**3-Methoxytyramine**

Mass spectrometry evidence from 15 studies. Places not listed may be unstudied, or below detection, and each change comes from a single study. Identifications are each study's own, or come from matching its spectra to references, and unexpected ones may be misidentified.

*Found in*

urine (Homo sapiens) | 4 studies
brain (Mus musculus) | 3 studies
feces (Mus musculus) | 2 studies
leaf (Amaranthus caudatus) | 1 study
leaf (Amaranthus cruentus) | 1 study
leaf (Amaranthus hypochondriacus) | 1 study
taproot (Beta vulgaris) | 1 study
anterior insular cortex (Macaca fascicularis) | 1 study
parietal cortex (Macaca fascicularis) | 1 study
primary visual cortex (Macaca fascicularis) | 1 study
hippocampus (Mus musculus) | 1 study
hepatopancreas (Penaeus vannamei) | 1 study
heart (Sus scrofa) | 1 study

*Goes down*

cultivar Hopi Red Dye vs Golden Giant [leaves of 2-month-old greenhouse-grown Amaranthus cruentus plants]: 1.6x (n=3)